Title: PE O-20:1_22:5

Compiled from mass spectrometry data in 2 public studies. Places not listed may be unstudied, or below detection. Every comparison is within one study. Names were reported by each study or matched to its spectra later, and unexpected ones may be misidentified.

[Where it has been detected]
- skin wound (Mus musculus); 1 study
- heart (Mus musculus); 1 study

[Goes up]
- Rhein hydrogel vs vehicle — biofilm-infected diabetic skin wound tissue of C57BL/6J mice — 1.5-fold (n=3)